== TG 16:0_30:1 ==

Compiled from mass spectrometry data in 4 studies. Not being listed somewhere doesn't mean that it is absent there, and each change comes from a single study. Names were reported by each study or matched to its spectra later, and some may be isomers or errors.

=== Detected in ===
- N/TERT-1 cells (Homo sapiens); 1 study
- 786-O xenograft tumor (Homo sapiens with Mus musculus); 1 study
- breast cancer cell lines (Homo sapiens); 1 study
- EO771 cells (Mus musculus); 1 study

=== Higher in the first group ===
- mouse EO771 breast cancer cells; palmitoleic acid (5 µM, 2 days) vs DMSO: 1.9× (n=3)